Metabolite levels in wild-type and acoziborole-resistant Trypanosoma brucei with and without the drug

Bloodstream-form Trypanosoma brucei Lister 427 was made resistant to acoziborole by stepwise exposure to rising drug concentrations over about 200 days, and two resistant clones were compared with wild-type cells. Resistant clones were sampled either kept in acoziborole or after 48 h without it, and wild-type cells were sampled with or without a drug challenge. Acoziborole is a benzoxaborole whose target is the mRNA processing endonuclease CPSF3.

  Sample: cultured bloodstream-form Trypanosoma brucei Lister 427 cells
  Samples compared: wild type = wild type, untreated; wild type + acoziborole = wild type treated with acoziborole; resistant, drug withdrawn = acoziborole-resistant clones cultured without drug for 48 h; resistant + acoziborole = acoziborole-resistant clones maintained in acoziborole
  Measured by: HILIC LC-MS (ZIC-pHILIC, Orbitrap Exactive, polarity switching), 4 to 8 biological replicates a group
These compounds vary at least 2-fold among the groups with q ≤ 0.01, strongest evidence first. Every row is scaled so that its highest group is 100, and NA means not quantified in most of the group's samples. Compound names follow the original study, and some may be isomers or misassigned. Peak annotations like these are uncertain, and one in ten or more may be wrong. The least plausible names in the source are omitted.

| name | wild type | wild type + acoziborole | resistant, drug withdrawn | resistant + acoziborole |
| --- | --- | --- | --- | --- |
| Ribose | 30 | 8 | 85 | 100 |
| S-Adenosylmethionine | 24 | 100 | 22 | 29 |
| Carnitine | 54 | 33 | 91 | 100 |
| Adenosine | 14 | 19 | 100 | 54 |
| PE 34:2 | 100 | 27 | 82 | 79 |
| 5'-Methylthioadenosine | 21 | 100 | 17 | 29 |
| Dihydroorotic acid | 55 | 33 | 100 | 77 |
| Sphinganine | 100 | 39 | 95 | 90 |
| CAR 2:0 | 67 | 39 | 100 | 73 |
| Valine | 74 | 41 | 100 | 86 |
| PE 38:6 | 100 | 35 | 71 | 63 |
| Glycerol 3-phosphate | 59 | 40 | 100 | 92 |
| Ornithine | 44 | 100 | 52 | 58 |
| UDP-glucose | 58 | 100 | 50 | 52 |
| Orotic acid | 51 | 41 | 100 | 86 |
| Ala-Glu | 100 | 80 | 43 | 45 |
| 2-Oxoglutaric acid | 44 | 49 | 91 | 100 |

S-adenosylmethionine, 5'-methylthioadenosine, ornithine and UDP-glucose peak in drug-treated wild-type cells but not in resistant cells given the drug. Carnitine, acetylcarnitine, dihydroorotate, orotate and 2-oxoglutarate are highest in the resistant groups. Each resistant group's eight replicates are four cultures of each of two clones isolated from a single selected line.